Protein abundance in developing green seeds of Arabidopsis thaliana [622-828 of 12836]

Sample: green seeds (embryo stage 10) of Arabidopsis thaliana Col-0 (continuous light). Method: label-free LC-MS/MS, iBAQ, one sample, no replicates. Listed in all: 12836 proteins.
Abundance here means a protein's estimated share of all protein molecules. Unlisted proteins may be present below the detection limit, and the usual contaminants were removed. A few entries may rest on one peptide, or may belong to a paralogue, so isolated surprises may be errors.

Probable steroid-binding protein 3 (MP3): 0.03%; Delta-1-pyrroline-5-carboxylate dehydrogenase 12A1, mitochondrial (ALDH12A1): 0.03%; Ubiquitin-conjugating enzyme E2 variant 1C (UEV1C): 0.03%; Aminopeptidase M1 (APM1): 0.03%; Aspartate aminotransferase 3, chloroplastic (ASP3): 0.03%; Sedoheptulose-1,7-bisphosphatase, chloroplastic (At3g55800): 0.03%; AT1G07750 protein (At1g07750): 0.03%; Heat shock 70 kDa protein 17 (HSP70-17): 0.029%; Cysteine protease RD19A (RD19A): 0.029%; Uncharacterized protein At5g48480 (At5g48480): 0.029%; Probable voltage-gated potassium channel subunit beta (KAB1): 0.029%; Chlorophyll a-b binding protein CP29.3, chloroplastic (LHCB4.3): 0.029%; Probable cysteine protease RD21B (RD21B): 0.029%; Alkaline-phosphatase-like family protein (At4g29680): 0.029%; Glucose-6-phosphate isomerase 1, chloroplastic (PGI1): 0.029%; Glyoxylate/hydroxypyruvate reductase A HPR2 (HPR2): 0.029%; AT4G16450: 0.029%; Coatomer subunit gamma (At4g34450): 0.029%; Pectinesterase, putative (At1g76160): 0.029%; 2-methyl-6-phytyl-1,4-hydroquinone methyltransferase, chloroplastic (VTE3): 0.029%; NADH dehydrogenase [ubiquinone] 1 alpha subcomplex subunit 9, mitochondrial (At2g20360): 0.029%; Chalcone synthase (CHS): 0.029%.
Fructose-bisphosphate aldolase 6, cytosolic (FBA6): 0.029%; 3-hydroxyisobutyryl-CoA hydrolase-like protein 5 (At1g06550): 0.029%; Early nodulin-like protein 15 (ENODL15): 0.029%; Large ribosomal subunit protein uL4z (RPL4A): 0.029%; Methylmalonate-semialdehyde dehydrogenase [acylating], mitochondrial (ALDH6B2): 0.029%; Calcium sensing receptor, chloroplastic (CAS): 0.029%; Glucose-6-phosphate isomerase, cytosolic (PGIC): 0.029%; Inhibitor I9 domain-containing protein (At1g71950): 0.029%; Probable histone H2A.4 (At5g02560): 0.029%; Lactoylglutathione lyase (At1g08110): 0.029%; Membrane steroid-binding protein 1 (MSBP1): 0.028%; Nucleolin (At1g65090): 0.028%; Probable NADH dehydrogenase [ubiquinone] 1 alpha subcomplex subunit 5, mitochondrial (At5g52840): 0.028%; Large ribosomal subunit protein uL29y (RPL35B): 0.028%; Uncharacterized protein (At5g47330): 0.028%; Glycerophosphodiester phosphodiesterase GDPDL4 (GDPDL4): 0.028%; Pyruvate dehydrogenase E1 component subunit alpha-1, mitochondrial (E1 ALPHA): 0.028%; Large ribosomal subunit protein eL30y (RPL30B): 0.028%; Beta-galactosidase 6 (BGAL6): 0.028%; Aquaporin PIP2-7 (PIP2-7): 0.028%; 26S proteasome non-ATPase regulatory subunit 1 homolog A (RPN2A): 0.028%; Ribonuclease 1 (RNS1): 0.028%.
ATP-citrate synthase alpha chain protein 3 (ACLA-3): 0.028%; Leucine-rich repeat-containing N-terminal plant-type domain-containing protein (At3g20820): 0.028%; NAD(P)H dehydrogenase (quinone) FQR1 (FQR1): 0.028%; Vacuolar-processing enzyme alpha-isozyme (At2g25940): 0.028%; 26S proteasome regulatory subunit 4 homolog A (RPT2A): 0.028%; Copper transport protein ATX1 (ATX1): 0.028%; Glutamine synthetase cytosolic isozyme 1-1 (GLN1-1): 0.027%; Glutamate dehydrogenase 1 (GDH1): 0.027%; Succinate--CoA ligase [ADP-forming] subunit beta, mitochondrial (At2g20420): 0.027%; Bifunctional protein FolD 2 (FOLD2): 0.027%; At2g03505 (At2g03505): 0.027%; Proteasome subunit alpha type-4-A (PAC1): 0.027%; Inner membrane localized protein (At1g42960): 0.027%; Cysteine proteinase inhibitor 6 (CYS6): 0.027%; Naringenin,2-oxoglutarate 3-dioxygenase (F3H): 0.027%; Malate dehydrogenase 1, peroxisomal (PMDH1): 0.027%; Uncharacterized protein At1g15270 (At1g15270): 0.027%; NADPH-dependent oxidoreductase 2-alkenal reductase (AER): 0.027%; Oxygen-evolving enhancer protein 1-2, chloroplastic (PSBO2): 0.027%; (thale cress) hypothetical protein (At5g19140): 0.027%; Pyruvate kinase (At2g36580): 0.027%; Tocopherol cyclase, chloroplastic (VTE1): 0.027%.
Beta-D-xylosidase 4 (BXL4): 0.027%; Chlorophyll a-b binding protein 3, chloroplastic (LHCB3): 0.027%; Guanosine nucleotide diphosphate dissociation inhibitor At5g09550 (At5g09550): 0.027%; Germin-like protein subfamily 1 member 4 (At3g04180): 0.027%; Ureidoglycolate hydrolase (UAH): 0.027%; Glutaredoxin-C4 (GRXC4): 0.027%; Small ubiquitin-related modifier 1 (SUMO1): 0.027%; Cytochrome b559 subunit alpha (psbE): 0.027%; Cytochrome B5 isoform D (CYTB5-D): 0.027%; Chalcone--flavanone isomerase 1 (CHI1): 0.026%; Non-specific lipid-transfer protein 3 (LTP3): 0.026%; Aminomethyltransferase, mitochondrial (GDCST): 0.026%; Vacuolar-sorting receptor 4 (VSR4): 0.026%; Dihydroxy-acid dehydratase, chloroplastic (DHAD): 0.026%; Probable 2-oxoacid dependent dioxygenase (GSL-OH): 0.026%; Malate dehydrogenase 2, cytoplasmic (MDH2): 0.026%; Chorismate synthase, chloroplastic (EMB1144): 0.026%; (thale cress) hypothetical protein (At4g24130): 0.026%; At1g27330 (At1g27350): 0.026%; Peptidyl-prolyl cis-trans isomerase CYP19-4 (CYP19-4): 0.026%; Vacuolar-processing enzyme beta-isozyme (bVPE): 0.026%; Citrate synthase 1, peroxisomal (CSY1): 0.026%.
Serine hydroxymethyltransferase 1, mitochondrial (SHM1): 0.026%; Isocitrate dehydrogenase [NAD] regulatory subunit 1, mitochondrial (IDH1): 0.026%; Tropinone reductase homolog At5g06060 (At5g06060): 0.026%; Glutamate-1-semialdehyde 2,1-aminomutase 2, chloroplastic (GSA2): 0.026%; Probable protein phosphatase 2C 39 (At3g15260): 0.026%; Glutathione reductase, chloroplastic (EMB2360): 0.026%; GDSL esterase/lipase At2g23540 (At2g23540): 0.026%; Aspartyl protease AED3 (AED3): 0.026%; Glutamine synthetase cytosolic isozyme 1-5 (GLN1-5): 0.026%; Flavonol synthase/flavanone 3-hydroxylase (FLS1): 0.026%; IAA-amino acid hydrolase ILR1 (ILR1): 0.026%; Ras-related protein RABC1 (RABC1): 0.026%; Ubiquitin receptor RAD23d (RAD23D): 0.026%; Germin-like protein subfamily 1 member 6 (At3g04200): 0.026%; Heat shock 70 kDa protein 10, mitochondrial (HSP70-10): 0.026%; protein-synthesizing GTPase (At1g04170): 0.026%; GDSL esterase/lipase At1g29660 (At1g29660): 0.025%; LHB1B2: 0.025%; Alpha-glucan phosphorylase 1 (PHS1): 0.025%; Nucleosome assembly protein 1;2 (NAP1;2): 0.025%; (thale cress) hypothetical protein (At1g21670): 0.025%; NADP-dependent malic enzyme 1 (NADP-ME1): 0.025%.
Berberine bridge enzyme-like 22 (FAD-OXR): 0.025%; NADH dehydrogenase [ubiquinone] flavoprotein 2, mitochondrial (At4g02580): 0.025%; Ubiquitin domain-containing protein DSK2b (DSK2B): 0.025%; Proline--tRNA ligase, cytoplasmic (At3g62120): 0.025%; Diaminopimelate epimerase, chloroplastic (DAPF): 0.025%; Dolichyl-diphosphooligosaccharide--protein glycosyltransferase subunit 2 (RPN2): 0.025%; Small ribosomal subunit protein eS21y (RPS21C): 0.025%; NADP-dependent malic enzyme 4, chloroplastic (NADP-ME4): 0.025%; Glutathione reductase, cytosolic (At3g24170): 0.025%; Cytosolic calcium-binding protein 2 (CCaP2): 0.025%; DEAD-box ATP-dependent RNA helicase 11 (RH11): 0.025%; Clathrin light chain 2 (CLC2): 0.025%; GDSL esterase/lipase At5g22810 (At5g22810): 0.025%; Glutamate dehydrogenase 2 (GDH2): 0.025%; Cytochrome b561 and DOMON domain-containing protein At3g25290 (At3g25290): 0.025%; Tautomerase/MIF superfamily protein (At5g01650): 0.025%; GDSL esterase/lipase APG (APG): 0.025%; Hydroxymethylglutaryl-CoA synthase (HMGS): 0.025%; T-complex protein 1 subunit eta (CCT7): 0.025%; Alanine--glyoxylate aminotransferase 2 homolog 3, mitochondrial (At3g08860): 0.024%; 1-deoxy-D-xylulose 5-phosphate reductoisomerase, chloroplastic (DXR): 0.024%; NAD(P)-linked oxidoreductase superfamily protein (At2g21250): 0.024%.
Cytochrome b-c1 complex subunit Rieske-1, mitochondrial (UCR1-1): 0.024%; Fructose-1,6-bisphosphatase 1, chloroplastic (CFBP1): 0.024%; Aminoaldehyde dehydrogenase ALDH10A8, chloroplastic (ALDH10A8): 0.024%; Reticulon-like protein B4 (RTNLB4): 0.024%; Thioredoxin reductase 2 (NTR2): 0.024%; Heat shock 70 kDa protein 4 (HSP70-4): 0.024%; Acyl-lipid omega-3 desaturase (cytochrome b5), endoplasmic reticulum (FAD3): 0.024%; 3-ketoacyl-CoA synthase 18 (FAE1): 0.024%; Diphosphomevalonate decarboxylase MVD1, peroxisomal (MVD1): 0.024%; V-type proton ATPase subunit G1 (VHA-G1): 0.024%; 3-hydroxyisobutyryl-CoA hydrolase-like protein 3, mitochondrial (At4g13360): 0.024%; 11-beta-hydroxysteroid dehydrogenase-like 5 (HSD5): 0.024%; Vacuolar-sorting receptor 1 (VSR1): 0.024%; At2g21820 (At2g21820): 0.024%; Chaperonin CPN60, mitochondrial (CPN60): 0.024%; Adenylylsulfatase HINT1 (HINT1): 0.024%; Carotenoid 9,10(9',10')-cleavage dioxygenase 1 (CCD1): 0.024%; Ubiquitin-fold modifier 1 (At1g77710): 0.024%; Probable xyloglucan endotransglucosylase/hydrolase protein 11 (XTH11): 0.024%; Thiosulfate sulfurtransferase 18 (STR18): 0.024%; Nucleoside diphosphate kinase III, chloroplastic/mitochondrial (NDPK3): 0.024%; Eukaryotic translation initiation factor 3 subunit B (TIF3B1): 0.024%.
Sucrose synthase 1 (SUS1): 0.024%; Small ribosomal subunit protein eS26x (RPS26C): 0.024%; Probable prolyl 4-hydroxylase 4 (P4H4): 0.024%; UDP-glucose 6-dehydrogenase 3 (UGD3): 0.023%; Probable aldo-keto reductase 4 (At1g60710): 0.023%; Glutamate--cysteine ligase, chloroplastic (GSH1): 0.023%; NAD-dependent epimerase/dehydratase domain-containing protein (At5g19440): 0.023%; 26S proteasome regulatory subunit 6A homolog B (RPT5B): 0.023%; Probable inactive nicotinamidase At3g16190 (At3g16190): 0.023%; Polyadenylate-binding protein 8 (PAB8): 0.023%; Ras-related protein RABB1c (RABB1C): 0.023%; Copper transport protein CCH (CCH): 0.023%; Threonine synthase 1, chloroplastic (TS1): 0.023%; 4-coumarate--CoA ligase-like 7 (4CLL7): 0.023%; Polyadenylate-binding protein RBP45B (RBP45B): 0.023%; Proteasome subunit alpha type-6-B (PAA2): 0.023%; ADP,ATP carrier protein 1, chloroplastic (AATP1): 0.023%; (thale cress) hypothetical protein (At1g56580): 0.023%; At1g10590/F20B24_1 (At1g10590): 0.023%; N-acyl-aliphatic-L-amino acid amidohydrolase (At4g38220): 0.023%; Glycolate oxidase 1 (GLO1): 0.023%; Glycine-rich RNA-binding protein 2, mitochondrial (RBG2): 0.023%.
Coatomer subunit beta'-2 (At1g52360): 0.023%; Eukaryotic translation initiation factor 3 subunit A (TIF3A1): 0.023%; Ras-related protein RABH1b (RABH1B): 0.023%; emb2742: 0.023%; Monodehydroascorbate reductase, chloroplastic/mitochondrial (MDAR5): 0.023%; Oleoyl-acyl carrier protein thioesterase 2, chloroplastic (FATA2): 0.022%; Probable inactive purple acid phosphatase 29 (PAP29): 0.022%; Small ribosomal subunit protein eS7y (RPS7B): 0.022%; At4g12890 (At4g12890): 0.022%; Expansin-A25 (EXPA25): 0.022%; Peptide methionine sulfoxide reductase B2, chloroplastic (MSRB2): 0.022%; BAG family molecular chaperone regulator 7 (BAG7): 0.022%; 4-alpha-glucanotransferase DPE2 (DPE2): 0.022%; Uncharacterized protein At4g13200, chloroplastic (At4g13200): 0.022%; Small acidic-like protein (At3g02220): 0.022%; Ankyrin repeat domain-containing protein 2A (AKR2A): 0.022%; MLP-like protein 423 (MLP423): 0.022%; Fatty-acid-binding protein 1 (FAP1): 0.022%; Serine carboxypeptidase-like 34 (SCPL34): 0.022%; Plasma membrane-associated cation-binding protein 1 (PCAP1): 0.022%; Probable histone H2A.7 (At5g59870): 0.022%; Peroxygenase 2 (PXG2): 0.022%.
Acetylornithine deacetylase (At4g17830): 0.022%; Probable calcium-binding protein CML27 (CML27): 0.022%; Non-specific lipid transfer protein GPI-anchored 16 (LTPG16): 0.022%; Glycine-rich RNA-binding protein 8 (RBG8): 0.022%; Ras-related protein RABG3f (RABG3F): 0.022%; NADH-cytochrome b5 reductase-like protein (CBR2): 0.022%; 2-oxoadipate dioxygenase/decarboxylase, chloroplastic (At1g07040): 0.022%; Fasciclin-like arabinogalactan protein 15 (FLA15): 0.022%; Cyclase-like protein 3 (CYCLASE3): 0.022%.